# Gentisic acid

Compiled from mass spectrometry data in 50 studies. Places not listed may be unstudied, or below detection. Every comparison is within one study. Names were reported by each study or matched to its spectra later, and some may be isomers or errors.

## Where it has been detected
• blood plasma (Homo sapiens): 12 studies
• urine (Homo sapiens): 8 studies
• blood serum (Homo sapiens): 6 studies
• feces (Homo sapiens): 5 studies
• blood serum (Mus musculus): 4 studies
• cecal contents (Mus musculus): 2 studies
• feces (Mus musculus): 2 studies
• leaf (Amaranthus caudatus): 1 study
• leaf (Amaranthus cruentus): 1 study
• leaf (Amaranthus hypochondriacus): 1 study
• cotyledon (Brassica napus with Leptosphaeria maculans): 1 study
• feces (Felis catus): 1 study
• saliva (Homo sapiens): 1 study
• colostrum (Homo sapiens): 1 study
• breast milk (Homo sapiens): 1 study
• leaf (Kandelia obovata): 1 study
• blood plasma (Mus musculus): 1 study
• fetal serum (Mus musculus): 1 study
• colon contents (Mus musculus): 1 study
• seed (Oryza sativa): 1 study
• grain (Oryza sativa): 1 study
• cecal content (Rattus norvegicus): 1 study
• urine (Rattus norvegicus): 1 study
• flower (Salix songarica): 1 study
• leaf (Salix songarica): 1 study
• blood serum (Sus scrofa): 1 study
• cecal content (Sus scrofa): 1 study
• leaf (Vitis vinifera): 1 study
• supragingival dental plaque (microbial community with Homo sapiens): 1 study

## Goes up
• esca chlorotic leaves vs healthy vines — leaves of field-grown Vitis vinifera 'Malvasia Fina' vines — 3× (n=6)

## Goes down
• ultra-processed diet vs unprocessed diet (2 weeks each, crossover) — fasting blood plasma of adults in an inpatient feeding trial — 2.9× (n=20)
• Charles River (hyperparasitemia-susceptible) vs Jackson (resistant) vendor mice — blood serum of 7-week-old female C57BL/6 mice — 1.7× (n=6)
• Envigo (hyperparasitemia-susceptible) vs Jackson (resistant) vendor mice — blood serum of 7-week-old female C57BL/6 mice — 2.8× (n=6)
• calorie restriction (fasted overnight) vs ad libitum feeding (not fasted) — blood serum of 87-week-old female C57BL/6J mice — 3.6× (n=8)
• calorie restriction in two meals (fasted overnight) vs ad libitum feeding (not fasted) — blood serum of 87-week-old female C57BL/6J mice — 3.5× (n=8)
• 8 h time-restricted feeding (fasted overnight) vs ad libitum feeding (not fasted) — blood serum of 87-week-old female C57BL/6J mice — 2.6× (n=7)
• Charles River (hyperparasitemia-susceptible) vs Jackson (resistant) vendor mice — cecal content of 7-week-old female C57BL/6 mice — 7.8× (n=6)
• Envigo (hyperparasitemia-susceptible) vs Jackson (resistant) vendor mice — cecal content of 7-week-old female C57BL/6 mice — 13× (n=6)
• antibiotic treatment vs untreated — feces of female C57BL/6J mice — 23× (n=8)
• esca scorched vs chlorotic leaves — leaves of field-grown Vitis vinifera 'Malvasia Fina' vines — 2× (n=6)
• 14 vs 7 days after flowering, cv. Nipponbare — developing grains of Oryza sativa japonica cv. Nipponbare — 1.7× (n=3)
• 14 vs 7 days after flowering, cv. Nongken 58 — developing grains of Oryza sativa japonica cv. Nongken 58 — 1.8× (n=4)
• japonica cv. Nipponbare vs indica cv. 9311, both at 14 days after flowering — developing grains of Oryza sativa japonica cv. Nipponbare vs developing grains of Oryza sativa indica cv. 9311 — 2× (n=4)
• ultra-processed diet vs unprocessed diet (2 weeks each, crossover) — urine (spot and 24-h) of adults in an inpatient feeding trial — 2.6× (n=20)
• cigarette smoke exposure vs none, 2 weeks — urine of Sprague-Dawley rats — 2.2× (n=10)